TG 18:0_20:4_22:6

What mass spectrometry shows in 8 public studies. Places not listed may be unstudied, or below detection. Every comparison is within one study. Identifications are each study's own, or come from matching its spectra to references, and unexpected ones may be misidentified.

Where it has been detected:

liver (Mus musculus) [4 studies]
blood plasma (Mus musculus) [1 study]
kidney (Mus musculus) [1 study]
brain (Mus musculus) [1 study]
retina (Mus musculus) [1 study]

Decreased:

kidneys of 8-month-old female C57BL/6J mice; avasimibe vs none, both on a high-fat diet: 1.8-fold (n=3)
liver of male ICR mice; high-fat diet vs control diet: 3.8-fold (n=6)